**Root exudate small molecules of a Fusarium wilt–resistant banana after one year of continuous cropping (negative ion mode)**

Fusarium wilt of banana is a soil-borne disease caused by Fusarium oxysporum f. sp. cubense, and growing bananas repeatedly in the same field (continuous cropping) is thought to change the soil and its microbes. Root secretions were collected from field-grown plants of a wilt-resistant banana variety in their first year of continuous cropping. The extracts were profiled with a widely targeted LC-MS/MS method that detects anions in negative ion mode.

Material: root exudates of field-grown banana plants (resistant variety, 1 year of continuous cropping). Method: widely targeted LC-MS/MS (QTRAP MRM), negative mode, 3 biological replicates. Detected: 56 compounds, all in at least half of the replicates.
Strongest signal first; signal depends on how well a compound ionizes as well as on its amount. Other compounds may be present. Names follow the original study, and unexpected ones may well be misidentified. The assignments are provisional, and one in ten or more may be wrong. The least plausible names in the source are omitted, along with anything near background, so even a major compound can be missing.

- Azelaic acid
- Malonic acid
- Succinic acid (tentative)
- Vanillic acid
- 2-Hydroxyisocaproic acid
- Malic acid (tentative)
- 4-Hydroxybenzoic acid
- 3-Methyl-2-oxobutanoic acid
- Phenylacetic acid
- Pentadecanoic acid
- Tryptophan
- Oxalic acid
- alpha-Linolenic acid (tentative)
- Fumaric acid
- Galactose (tentative)
- Caffeic acid
- Protocatechuic acid (tentative)
- N-Acetylglutamic acid
- Syringic acid
- Inositol (tentative)
- 9,12,13-TriHOME
- Glucose (tentative)
- Xanthine
- Glyceric acid
- Ketoleucine
- 9,10,13-TriHOME
- 9-HODE (tentative)
- Orotic acid
- Lignoceric acid
- Uric acid
- Arabinose (tentative)
- Lactic acid
- Xylose (tentative)
- Threonic acid
- Xanthosine
- Cinnamic acid
- 2-Oxoglutaric acid
- Salicylic acid
- Gluconic acid
- Ferulic acid
- Caprylic acid
- Palmitoleic acid (tentative)
- 2-Isopropylmalic acid
- Citric acid
- Phenyllactic acid
- Pyroglutamic acid
- Palmitic acid
- Galacturonic acid (tentative)
- Sucrose (tentative)
- Uridine
- Maltose (tentative)
- Quinic acid
- Dihydrophaseic acid
- Shikimic acid
- Sinapic acid
- UMP

Small organic acids such as azelaic, malonic, succinic and malic acid lead the list, together with several benzoic and cinnamic acid derivatives, including vanillic, 4-hydroxybenzoic, caffeic and syringic acid. The samples came from field roots, so soil microbes may have contributed some of these compounds.